**Metabolite changes between 24 h and 72 h of YPD batch culture in ATG1-complemented Candida albicans**

An ATG1-complemented Candida albicans strain (atg1Δ/atg1Δ carrying ATG1 on a plasmid) was grown in YPD medium. Cells collected 72 h after inoculation, long after glucose was exhausted, were compared with cells from 24 h. ATG1 encodes the kinase that starts autophagy, which these cells can use to recycle their own proteins and organelles during starvation. Polar metabolites were measured by GC-MS and normalized to dry cell weight.

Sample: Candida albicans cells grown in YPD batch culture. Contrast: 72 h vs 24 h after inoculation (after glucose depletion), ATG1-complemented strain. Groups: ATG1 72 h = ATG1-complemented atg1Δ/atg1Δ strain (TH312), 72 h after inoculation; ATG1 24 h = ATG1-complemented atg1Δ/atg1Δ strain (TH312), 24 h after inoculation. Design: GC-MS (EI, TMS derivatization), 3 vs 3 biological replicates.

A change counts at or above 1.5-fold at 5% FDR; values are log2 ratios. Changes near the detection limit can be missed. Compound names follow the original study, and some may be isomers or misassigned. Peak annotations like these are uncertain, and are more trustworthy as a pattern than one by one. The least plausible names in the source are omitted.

Of 41 compounds tested, 13 were higher and 10 lower in “ATG1 72 h” than in “ATG1 24 h”.

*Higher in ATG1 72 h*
metabolite,log2 fold change,consistent replicates,q
Glutaric acid,+9.4,3/3,0.0002
5-Aminopentanoic acid,+4.0,3/3,6e-06
Lysine,+3.3,3/3,2e-05
Citric acid or Isocitric acid,+2.1,3/3,2e-05
Asparagine,+2.1,3/3,0.0006
Tyrosine,+2.1,3/3,0.009
beta-Alanine,+1.9,3/3,2e-05
Phosphoethanolamine,+1.8,3/3,0.0004
Threonine,+1.1,3/3,0.0001
Isoleucine,+0.8,3/3,0.002
Glutamic acid,+0.7,3/3,0.004
GABA,+0.6,3/3,0.04
Leucine,+0.6,3/3,0.004

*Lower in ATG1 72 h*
compound,log2 fold change,consistent replicates,q
Glyceric acid,-7.1,3/3,0.04
Proline,-3.3,3/3,6e-06
Ethanolamine,-3.2,3/3,2e-05
Ornithine,-3.2,3/3,2e-05
Succinic acid,-2.7,3/3,2e-05
Alanine,-2.0,3/3,2e-05
Glycine,-1.6,3/3,2e-05
Malic acid,-1.4,3/3,0.0001
Fumaric acid,-1.0,3/3,0.003
Serine,-0.8,3/3,0.0002

Lysine, 5-aminopentanoic acid and glutaric acid rise together, along with citrate, asparagine, tyrosine and beta-alanine. Proline, ornithine, ethanolamine, alanine, glycine, succinate and malate decline. Glutaric acid was barely detected at 24 h and glyceric acid was scarcely detected at 72 h, so the folds for these two are very large.